**Small molecules detected in cultured Phaeodactylum tricornutum cells by GC-MS**

Phaeodactylum tricornutum is a pennate marine diatom widely used as a laboratory model. Cultures at mid-exponential phase were pelleted, and the cells were freeze-dried, methanol-extracted and analysed by GC-MS after trimethylsilyl derivatization. The profile was meant to describe compounds diatoms can supply to chemotactic bacteria.

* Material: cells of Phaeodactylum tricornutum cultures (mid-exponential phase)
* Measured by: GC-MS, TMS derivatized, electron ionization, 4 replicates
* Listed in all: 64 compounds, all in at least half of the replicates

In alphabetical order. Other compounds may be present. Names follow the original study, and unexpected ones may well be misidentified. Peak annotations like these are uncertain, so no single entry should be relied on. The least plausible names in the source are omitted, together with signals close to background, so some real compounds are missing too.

* 2-Keto-gluconic acid
* Adenosine
* Alanine
* Arabinose
* Arabitol
* Arachidic acid
* Aspartic acid
* beta-Alanine
* Capric acid
* Citric acid
* Digalactosylglycerol
* Erythronic acid
* FA 16:1
* Fructose
* Fumaric acid
* GABA
* Galactitol
* Galactonic acid
* Galactosylglycerol
* Gluconic acid
* Gluconolactone
* Glutamic acid
* Glutaric acid
* Glyceric acid
* Glycine
* Glycolic acid
* Gulonic acid
* Heptadecanoic acid
* Heptanoic acid
* Inositol
* Isoleucine
* Lactic acid
* Leucine
* Linoleic acid
* Lysine
* Malic acid
* Mannose
* MG 16:0
* Myristic acid
* Nicotinamide
* Nicotinic acid
* Nonanoic acid
* Ornithine
* Palmitic acid
* Pentadecanoic acid
* Phenylalanine
* Phosphate
* Phytol
* Pipecolic acid
* Proline
* Ribonic acid
* Ribose
* Serine
* Shikimic acid
* Spermidine
* Stearic acid
* Succinic acid
* Threonic acid
* Threonine
* Tocopherol
* Tyrosine
* Urea
* Valine
* Xylitol

Ornithine and urea were both detected; diatoms such as this one are known to possess a complete urea cycle. Polyamine spermidine, pipecolic acid and many free amino acids are also present, along with phytol and tocopherol from lipid metabolism. Names are putative library matches.